Pseudomonas umsongensis CR14 pvdA deletion versus wild type under cadmium: cell metabolites (positive ion mode)

The pvdA gene encodes L-ornithine N5-monooxygenase, the enzyme that starts pyoverdine siderophore synthesis by hydroxylating ornithine. Without it, the strain cannot make pyoverdine. Wild-type CR14 and the pvdA deletion mutant were each grown for 20 h in sodium succinate medium with 2.0 mg/L cadmium. Washed, freeze-dried cells were extracted for untargeted LC-MS in positive ion mode.

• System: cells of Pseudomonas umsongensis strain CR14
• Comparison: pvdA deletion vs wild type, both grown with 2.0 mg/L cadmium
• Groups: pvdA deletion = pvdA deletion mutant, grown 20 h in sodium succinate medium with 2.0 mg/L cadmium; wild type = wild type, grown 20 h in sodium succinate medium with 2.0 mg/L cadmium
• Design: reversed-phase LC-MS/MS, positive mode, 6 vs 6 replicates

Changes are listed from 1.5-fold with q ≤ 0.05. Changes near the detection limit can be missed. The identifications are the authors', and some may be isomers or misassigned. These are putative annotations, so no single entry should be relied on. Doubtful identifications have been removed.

Of 55 compounds tested, 14 were higher and 9 lower in “pvdA deletion” than in “wild type”.

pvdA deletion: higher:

| metabolite | fold change | consistent replicates |
| --- | --- | --- |
| Protoporphyrin IX | 11x | 6/6 |
| NAD+ | 4.2x | 6/6 |
| Pantetheine 4'-phosphate | 2.9x | 6/6 |
| Glucosamine | 2.9x | 6/6 |
| NADP+ | 2.5x | 6/6 |
| Glutamic acid | 2.4x | 6/6 |
| Xanthosine 5'-monophosphate | 2.4x | 6/6 |
| Urocanic acid | 2.2x | 6/6 |
| Glutathione disulfide | 2.2x | 6/6 |
| Pantetheine | 2.1x | 6/6 |
| UMP | 1.7x | 6/6 |
| Proline | 1.7x | 6/6 |
| Valine | 1.6x | 6/6 |
| Methionine sulfoxide | 1.6x | 6/6 |

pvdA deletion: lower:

| molecule | fold change | consistent replicates |
| --- | --- | --- |
| Diaminopimelic acid | 89x | 6/6 |
| Asp-Leu | 5.1x | 6/6 |
| 6-Phosphogluconic acid | 4.1x | 6/6 |
| PE 16:0_16:0 | 2.8x | 6/6 |
| Pro-Leu | 2.5x | 6/6 |
| N2-Acetylornithine | 2.1x | 6/6 |
| N2-Succinylornithine | 1.9x | 6/6 |
| Nicotinamide | 1.8x | 6/6 |
| Tyr-Pro | 1.8x | 6/6 |

Protoporphyrin IX, the porphyrin into which iron is inserted to form heme, shows the largest rise in the mutant (11.3-fold). NAD+, NADP+, pantetheine and pantetheine 4'-phosphate are also higher. Diaminopimelic acid, a peptidoglycan and lysine precursor, is far lower, and the ornithine derivatives N2-acetylornithine and N2-succinylornithine are reduced.